## Polar metabolites in human OVCAR-8 ovarian carcinoma cells: MMD knockout versus non-targeting control

MMD is a Golgi-resident scaffold protein that binds ACSL4 and MBOAT7, two enzymes that act in sequence to put arachidonic acid into phosphatidylinositol, and so it promotes susceptibility to ferroptosis. OVCAR-8 high-grade serous ovarian carcinoma cells in which MMD was knocked out by CRISPR-Cas9 were compared with cells carrying a non-targeting guide. Polar metabolites were measured by hydrophilic interaction chromatography and mass spectrometry.

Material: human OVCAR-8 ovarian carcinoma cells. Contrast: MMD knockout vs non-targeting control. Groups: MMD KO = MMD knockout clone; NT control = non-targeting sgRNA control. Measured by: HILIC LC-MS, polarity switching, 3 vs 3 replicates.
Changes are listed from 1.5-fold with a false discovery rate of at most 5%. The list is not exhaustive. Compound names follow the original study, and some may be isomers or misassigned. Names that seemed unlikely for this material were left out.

Of 111 compounds tested, 10 were higher and 9 lower in “MMD KO” than in “NT control”.

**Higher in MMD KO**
Sedoheptulose 7-phosphate; 3.2×, 3/3 agree
Asparagine; 2.6×, 3/3 agree
Hexose phosphate; 2.2×, 3/3 agree
Ribose 1-phosphate; 2.1×, 3/3 agree
Citrulline; 1.8×, 3/3 agree
Leucine; 1.6×, 3/3 agree
Phenylalanine; 1.5×, 3/3 agree
Tryptophan; 1.5×, 3/3 agree
Glucose 6-phosphate; 1.5×, 3/3 agree
Methionine; 1.5×, 3/3 agree

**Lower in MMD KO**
dUMP; 3×, 3/3 agree
Orotic acid; 2.7×, 3/3 agree
CAR 5:0; 2.1×, 3/3 agree
Kynurenic acid; 2×, 3/3 agree
Hypotaurine; 2×, 3/3 agree
1-Methylnicotinamide; 1.8×, 3/3 agree
Aspartic acid; 1.7×, 3/3 agree
Cystathionine; 1.5×, 3/3 agree
Adenine; 1.5×, 3/3 agree

Pentose phosphate pathway and glycolytic sugar phosphates rise in the knockout, among them sedoheptulose 7-phosphate, hexose phosphate and glucose 6-phosphate. The pyrimidine precursors orotic acid and dUMP fall. The knockout is a single-cell clone compared with a bulk control population, so some differences may reflect clonal variation rather than loss of MMD.